## Phosphorus stress versus nutrient-replete growth in the diatom Chaetoceros affinis: targeted positive-mode metabolites

Chaetoceros affinis was grown in nutrient-replete L1 medium or with phosphate lowered to 0.2 µM (nitrate 5 µM). Stressed cultures were harvested once growth had slowed. Intracellular metabolites were quantified per cell by targeted LC-MS/MS in positive ion mode.

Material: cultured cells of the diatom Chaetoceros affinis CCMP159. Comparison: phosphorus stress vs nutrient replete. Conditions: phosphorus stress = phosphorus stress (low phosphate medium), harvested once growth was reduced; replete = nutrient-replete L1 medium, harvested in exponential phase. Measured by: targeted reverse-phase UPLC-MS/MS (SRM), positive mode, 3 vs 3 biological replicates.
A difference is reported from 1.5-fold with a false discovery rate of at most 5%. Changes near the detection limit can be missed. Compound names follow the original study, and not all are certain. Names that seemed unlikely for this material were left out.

Of 66 compounds tested, 4 were higher and 1 lower in “phosphorus stress” than in “replete”.

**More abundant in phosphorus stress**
4-Amino-5-hydroxymethyl-2-methylpyrimidine  7.7x, 3/3 agree
Riboflavin  4x, 3/3 agree
GABA  2.8x, 3/3 agree
Choline  2.8x, 3/3 agree

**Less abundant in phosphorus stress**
UMP  4.2x, 3/3 agree

The largest rise was in 4-amino-5-hydroxymethyl-2-methylpyrimidine, the pyrimidine half of thiamine. Choline was also higher, which may reflect turnover of phosphate-containing lipids, and the nucleotide UMP was lower.